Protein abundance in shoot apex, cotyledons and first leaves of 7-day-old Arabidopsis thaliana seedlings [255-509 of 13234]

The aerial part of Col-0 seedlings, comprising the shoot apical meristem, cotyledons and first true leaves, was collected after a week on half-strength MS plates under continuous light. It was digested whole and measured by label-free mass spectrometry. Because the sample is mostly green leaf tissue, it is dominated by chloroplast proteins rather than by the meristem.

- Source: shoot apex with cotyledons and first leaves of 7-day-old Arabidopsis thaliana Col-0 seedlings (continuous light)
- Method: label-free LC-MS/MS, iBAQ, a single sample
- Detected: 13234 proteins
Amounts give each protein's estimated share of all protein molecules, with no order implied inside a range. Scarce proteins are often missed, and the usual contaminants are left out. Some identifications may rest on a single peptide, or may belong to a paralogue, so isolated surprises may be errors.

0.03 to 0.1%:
- AAE3, Oxalate--CoA ligase
- ACO2, 1-aminocyclopropane-1-carboxylate oxidase 2
- ACR11, ACT domain-containing protein ACR11
- ADG2, Glucose-1-phosphate adenylyltransferase large subunit 1, chloroplastic
- ADH2, Alcohol dehydrogenase class-3
- AHA1, ATPase 1, plasma membrane-type
- AKR2A, Ankyrin repeat domain-containing protein 2A
- ALDH11A3, NADP-dependent glyceraldehyde-3-phosphate dehydrogenase
- ALDH2B4, Aldehyde dehydrogenase family 2 member B4, mitochondrial
- AOR, NADPH-dependent alkenal/one oxidoreductase, chloroplastic
- APE1
- APS1, ATP sulfurylase 1, chloroplastic
- ASN2, Asparagine synthetase [glutamine-hydrolyzing] 2
- ASP1, Aspartate aminotransferase, mitochondrial
- ASP5, Aspartate aminotransferase, chloroplastic
- At1g03680, Thioredoxin M1, chloroplastic
- At1g04040, At1g04040/F21M11_2
- At1g04170, protein-synthesizing GTPase
- At1g09310, T31J12.3 protein
- At1g14810, Semialdehyde dehydrogenase family protein
- AT1G15140
- AT1G17100
- At1g29670, GDSL esterase/lipase At1g29670
- At1g52740, Probable histone H2A variant 3
- At1g54780, UPF0603 protein At1g54780, chloroplastic
- At1g56190, Phosphoglycerate kinase 2, chloroplastic
- At1g67280, Probable lactoylglutathione lyase, chloroplastic
- At1g68590, Small ribosomal subunit protein cS23z
- At1g71500, Uncharacterized protein At1g71500
- At1g73230, Nascent polypeptide-associated complex subunit beta
- At1g78830, EP1-like glycoprotein 2
- At1g78850, EP1-like glycoprotein 3
- At2g10940, At2g10940/F15K19.1
- At2g20420, Succinate--CoA ligase [ADP-forming] subunit beta, mitochondrial
- At2g21530, At2g21530
- AT2G30200
- At2g37660, Uncharacterized protein At2g37660, chloroplastic
- At3g05730, Defensin-like protein 205
- At3g08030, Uncharacterized protein At3g08030
- At3g08740, Elongation factor P (EF-P) family protein
- At3g12390, Nascent polypeptide-associated complex subunit alpha-like protein 1
- At3g26450, Major latex protein, putative
- At3g47070, Uncharacterized protein At3g47070
- At3g47520, Malate dehydrogenase, chloroplastic
- At3g62530, Uncharacterized protein At3g62530
- At4g02530, Thylakoid lumenal 16.5 kDa protein, chloroplastic
- At4g10480, Nascent polypeptide-associated complex subunit alpha-like protein 4
- At4g22485, Bifunctional inhibitor/lipid-transfer protein/seed storage 2S albumin superfamily protein
- At5g02240, Uncharacterized protein At5g02240
- At5g06290, 2-Cys peroxiredoxin BAS1-like, chloroplastic
- At5g11200, RNA helicase
- At5g13850, Nascent polypeptide-associated complex subunit alpha-like protein 3
- At5g24490, 30S ribosomal protein
- At5g28840, GDP-mannose 3,5-epimerase
- AT5G44020
- At5g47190, Large ribosomal subunit protein bL19cy
- At5g58330, Malate dehydrogenase [NADP], chloroplastic
- atpI, ATP synthase subunit a, chloroplastic
- AVP1, Pyrophosphate-energized vacuolar membrane proton pump 1
- BCA4, Beta carbonic anhydrase 4
- BOU, Mitochondrial carnitine/acylcarnitine carrier-like protein
- BSD2, Protein BUNDLE SHEATH DEFECTIVE 2, chloroplastic
- BTF3, Basic transcription factor 3
- CAC2, Biotin carboxylase, chloroplastic
- CAD9, Probable cinnamyl alcohol dehydrogenase 9
- CBBY, CBBY-like protein
- CCH, Copper transport protein CCH
- CDC48A, Cell division control protein 48 homolog A
- CDSP32, Thioredoxin-like protein CDSP32, chloroplastic
- CHLD, Magnesium-chelatase subunit ChlD, chloroplastic
- CHLI1, Magnesium-chelatase subunit ChlI-1, chloroplastic
- CLPP5, ATP-dependent Clp protease proteolytic subunit 5, chloroplastic
- CNX1, Calnexin homolog 1
- CP33, RNA-binding protein CP33, chloroplastic
- CPN10, 10 kDa chaperonin, mitochondrial
- CPN10-2, 10 kDa chaperonin 2, chloroplastic
- CPN60, Chaperonin CPN60, mitochondrial
- CPX1, Coproporphyrinogen-III oxidase 1, chloroplastic
- CRD1, Magnesium-protoporphyrin IX monomethyl ester [oxidative] cyclase, chloroplastic
- CRT2, Calreticulin-2
- CURT1A, Protein CURVATURE THYLAKOID 1A, chloroplastic
- CURT1B, Protein CURVATURE THYLAKOID 1B, chloroplastic
- CYP18-3, Peptidyl-prolyl cis-trans isomerase CYP18-3
- CYP38, Peptidyl-prolyl cis-trans isomerase CYP38, chloroplastic
- CYP74A, Allene oxide synthase, chloroplastic
- CYSC1, Bifunctional L-3-cyanoalanine synthase/cysteine synthase C1, mitochondrial
- DAP, LL-diaminopimelate aminotransferase, chloroplastic
- DGR2, Protein DUF642 L-GALACTONO-1,4-LACTONE-RESPONSIVE GENE 2
- DHAR1, Glutathione S-transferase DHAR1, mitochondrial
- DTC, Mitochondrial dicarboxylate/tricarboxylate transporter DTC
- DXR, 1-deoxy-D-xylulose 5-phosphate reductoisomerase, chloroplastic
- E1 ALPHA, Pyruvate dehydrogenase E1 component subunit alpha-1, mitochondrial
- EBP1, ERBB-3 BINDING PROTEIN 1
- ELF5A-2, Eukaryotic translation initiation factor 5A-2
- EMB1241
- EMB2360, Glutathione reductase, chloroplastic
- ENH1
- ENODL2, Early nodulin-like protein 2
- ESM1, GDSL esterase/lipase ESM1
- FBA5, Fructose-bisphosphate aldolase 5, cytosolic
- FIB1, rRNA 2'-O-methyltransferase fibrillarin 1
- FKBP16-3, Peptidyl-prolyl cis-trans isomerase FKBP16-3, chloroplastic
- FOLD2, Bifunctional protein FolD 2
- FTRC, Ferredoxin-thioredoxin reductase catalytic chain, chloroplastic
- GAMMACA2, Gamma carbonic anhydrase 2, mitochondrial
- GAPA2, Glyceraldehyde-3-phosphate dehydrogenase GAPA2, chloroplastic
- GLN1-2, Glutamine synthetase cytosolic isozyme 1-2
- GLN1-3, Glutamine synthetase cytosolic isozyme 1-3
- GLO2, Glycolate oxidase 2
- GLX1, Lactoylglutathione lyase GLX1
- GLYK, D-glycerate 3-kinase, chloroplastic
- GLYR1, Glyoxylate/succinic semialdehyde reductase 1
- GRXC2, Glutaredoxin-C2
- GSTU19, Glutathione S-transferase U19
- HCF136, Photosystem II stability/assembly factor HCF136, chloroplastic
- HEMB1, Delta-aminolevulinic acid dehydratase 1, chloroplastic
- HEME2, Uroporphyrinogen decarboxylase 2, chloroplastic
- HOL1, Thiocyanate methyltransferase 1
- HS1, Stress-response A/B barrel domain-containing protein HS1
- HSP70-14, Heat shock 70 kDa protein 14
- HSP70-7, Heat shock 70 kDa protein 7, chloroplastic
- HSP90-7, Endoplasmin homolog
- HTR2, Histone H3.1
- IIL1, 3-isopropylmalate dehydratase large subunit, chloroplastic
- ISPG, 4-hydroxy-3-methylbut-2-en-1-yl diphosphate synthase (ferredoxin), chloroplastic
- JAL11, Jacalin-related lectin 11
- JAL33, Jacalin-related lectin 33
- JAL34, Jacalin-related lectin 34
- KAS1, 3-oxoacyl-[acyl-carrier-protein] synthase I, chloroplastic
- LAP1, Leucine aminopeptidase 1
- LHCB2.2, Chlorophyll a-b binding protein 2.2, chloroplastic
- LHCB4.1, Chlorophyll a-b binding protein CP29.1, chloroplastic
- LOX2, Lipoxygenase 2, chloroplastic
- LPD2, Dihydrolipoyl dehydrogenase 2, chloroplastic
- LYSA2, Diaminopimelate decarboxylase 2, chloroplastic
- MDAR1, Monodehydroascorbate reductase 1, peroxisomal
- MET1, Protein MET1, chloroplastic
- MOD1, Enoyl-[acyl-carrier-protein] reductase [NADH], chloroplastic
- MPH1, Protein MAINTENANCE OF PSII UNDER HIGH LIGHT 1
- MPPalpha1, Probable mitochondrial-processing peptidase subunit alpha-1, mitochondrial
- MPT3, Mitochondrial phosphate carrier protein 3, mitochondrial
- MSD1, Superoxide dismutase [Mn] 1, mitochondrial
- MTHFR1, Methylenetetrahydrofolate reductase (NADH) 1
- NAI2, TSA1-like protein
- NDPK2, Nucleoside diphosphate kinase II, chloroplastic
- NIR1, Ferredoxin--nitrite reductase, chloroplastic
- NTF2B, Nuclear transport factor 2B
- OASA1, Cysteine synthase 1
- OASB, Cysteine synthase, chloroplastic/chromoplastic
- OEP161, Outer envelope pore protein 16-1, chloroplastic
- P23-1, Co-chaperone protein p23-1
- PAP8, Probable plastid-lipid-associated protein 8, chloroplastic
- PCAP1, Plasma membrane-associated cation-binding protein 1
- PDF2.2, Defensin-like protein 2
- PDH-E1 ALPHA, Pyruvate dehydrogenase E1 component subunit alpha-3, chloroplastic
- PDH2, Pyruvate dehydrogenase E1 component subunit beta-1, mitochondrial
- PDIL1-1, Protein disulfide isomerase-like 1-1
- PDX11, Pyridoxal 5'-phosphate synthase subunit PDX1.1
- PDX13, Pyridoxal 5'-phosphate synthase subunit PDX1.3
- PDX2, Probable pyridoxal 5'-phosphate synthase subunit PDX2
- PED1, 3-ketoacyl-CoA thiolase 2, peroxisomal
- PER12, Peroxidase 12
- PGM1, 2,3-bisphosphoglycerate-independent phosphoglycerate mutase 1
- PGM2, Probable 2,3-bisphosphoglycerate-independent phosphoglycerate mutase 2
- PGMP, Phosphoglucomutase, chloroplastic
- PIP1-2, Aquaporin PIP1-2
- PIP1-3, Aquaporin PIP1-3
- PIP2-1, Aquaporin PIP2-1
- PIP2-7, Aquaporin PIP2-7
- PLAT1, PLAT domain-containing protein 1
- PLAT2, PLAT domain-containing protein 2
- PLDALPHA1, Phospholipase D alpha 1
- PNSL5, Photosynthetic NDH subunit of lumenal location 5, chloroplastic
- PORC, Protochlorophyllide reductase C, chloroplastic
- PPA6, Soluble inorganic pyrophosphatase 6, chloroplastic
- PPC2, Phosphoenolpyruvate carboxylase 2
- PPL1, PsbP-like protein 1, chloroplastic
- PPOX1, Protoporphyrinogen oxidase 1, chloroplastic
- PREP1, Presequence protease 1, chloroplastic/mitochondrial
- PRF1, Profilin-1
- PRF2, Profilin-2
- PRXIIF, Peroxiredoxin-2F, mitochondrial
- PSAG, Photosystem I reaction center subunit V, chloroplastic
- PSB27-1, Photosystem II repair protein PSB27-H1, chloroplastic
- PSB28, Photosystem II reaction center PSB28 protein, chloroplastic
- PSBO2, Oxygen-evolving enhancer protein 1-2, chloroplastic
- PSBQ2, Oxygen-evolving enhancer protein 3-2, chloroplastic
- RBP45B, Polyadenylate-binding protein RBP45B
- RPL10, Large ribosomal subunit protein uL10c
- RPL11, Large ribosomal subunit protein uL11c
- RPL12B, Large ribosomal subunit protein uL11y
- RPL19A, Large ribosomal subunit protein eL19x
- RPL21, Large ribosomal subunit protein bL21c
- rpl22, Large ribosomal subunit protein uL22c
- RPL22B, Large ribosomal subunit protein eL22z
- RPL24, Large ribosomal subunit protein uL24c
- RPL27, Large ribosomal subunit protein bL27c
- RPL28C, Large ribosomal subunit protein eL28y
- RPL30B, Large ribosomal subunit protein eL30y
- RPL32B, Large ribosomal subunit protein eL32y
- RPL34B, Large ribosomal subunit protein eL34y
- RPL35A, Large ribosomal subunit protein uL29z
- RPL35AB, Large ribosomal subunit protein eL33z
- RPL36C, Large ribosomal subunit protein eL36x
- RPL4A, Large ribosomal subunit protein uL4z
- RPL6A, Large ribosomal subunit protein eL6z
- RPL7B, Large ribosomal subunit protein uL30y
- RPL8A, Large ribosomal subunit protein uL2z
- RPS10C, Small ribosomal subunit protein eS10x
- RPS14A, Small ribosomal subunit protein uS11z
- rps15, Small ribosomal subunit protein uS15c
- RPS15A, Small ribosomal subunit protein uS19u
- RPS16-1, Small ribosomal subunit protein bS16cy
- RPS19A, Small ribosomal subunit protein eS19z
- RPS20B, Small ribosomal subunit protein uS10y
- RPS24A, Small ribosomal subunit protein eS24z
- RPS26B, Small ribosomal subunit protein eS26z
- RPS27B, Small ribosomal subunit protein eS27y
- RPS27D, Small ribosomal subunit protein eS27w
- RPS2B, Small ribosomal subunit protein uS5y/uS5u/uS5v
- RPS30A, Small ribosomal subunit protein eS30z/eS30y/eS30x
- rps5, Small ribosomal subunit protein uS5c
- RPS6, Small ribosomal subunit protein bS6c
- rps7-A, Small ribosomal subunit protein uS7cz/uS7cy
- RPS7A, Small ribosomal subunit protein eS7z
- rps8, Small ribosomal subunit protein uS8c
- RPS9, Small ribosomal subunit protein uS9c
- SAM2, S-adenosylmethionine synthase 2
- SBP2, Selenium-binding protein 2
- SDH, Sorbitol dehydrogenase
- SIR, Assimilatory sulfite reductase (ferredoxin), chloroplastic
- SPDSYN1, Spermidine synthase 1
- STR16, Thiosulfate sulfurtransferase 16, chloroplastic
- STR4, Rhodanese-like domain-containing protein 4, chloroplastic
- STR9, Rhodanese-like domain-containing protein 9, chloroplastic
- TGG2, Myrosinase 2
- THFS, Formate--tetrahydrofolate ligase
- TIC110, Protein TIC110, chloroplastic
- TIF3I1, Eukaryotic translation initiation factor 3 subunit I
- TIG, Trigger factor-like protein TIG, Chloroplastic
- TL17, Thylakoid lumenal 17.4 kDa protein, chloroplastic
- TL29, Thylakoid lumenal 29 kDa protein, chloroplastic
- TPT, Triose phosphate/phosphate translocator TPT, chloroplastic
- TRX3, Thioredoxin H3
- TS1, Threonine synthase 1, chloroplastic
- TUBA3
- TUBB6, Tubulin beta-6 chain
- UBC10, Ubiquitin-conjugating enzyme E2 10
- UGP1, UTP--glucose-1-phosphate uridylyltransferase 1
- VDAC2, Mitochondrial outer membrane protein porin 2
- VHA-E1, V-type proton ATPase subunit E1
- VTE3, 2-methyl-6-phytyl-1,4-hydroquinone methyltransferase, chloroplastic
- XTH4, Xyloglucan endotransglucosylase/hydrolase protein 4
- XTH7, Probable xyloglucan endotransglucosylase/hydrolase protein 7
- YchF1, Obg-like ATPase 1